Title: 3-Hydroxypyridine sulfate

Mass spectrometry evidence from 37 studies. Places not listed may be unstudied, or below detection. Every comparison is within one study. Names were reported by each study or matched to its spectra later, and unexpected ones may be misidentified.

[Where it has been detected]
blood plasma (Homo sapiens): 13 studies
blood serum (Homo sapiens): 6 studies
blood serum (Mus musculus): 5 studies
urine (Homo sapiens): 3 studies
breast milk (Homo sapiens): 2 studies
liver (Mus musculus): 2 studies
colostrum (Homo sapiens): 1 study
nasal mucosa (Homo sapiens): 1 study
sputum (Homo sapiens): 1 study
skin (Homo sapiens): 1 study
patient-derived xenograft tumor (Homo sapiens with Mus musculus): 1 study
blood plasma (Mus musculus): 1 study
fetal serum (Mus musculus): 1 study
blood serum (Rattus norvegicus): 1 study

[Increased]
blood serum of 7-week-old female C57BL/6 mice | Charles River (hyperparasitemia-susceptible) vs Jackson (resistant) vendor mice | 1.9x (n=6)
liver of C57BL/6 mice | postnatal day 56 vs postnatal day 21, vehicle-treated | 2.5x (n=6)
lung of female ApoE-/- mice | cigarette smoke vs filtered air, 6 months | 2.1x (n=9)
urine (spot and 24-h) of adults in an inpatient feeding trial | ultra-processed diet vs unprocessed diet (2 weeks each, crossover) | 3x (n=20)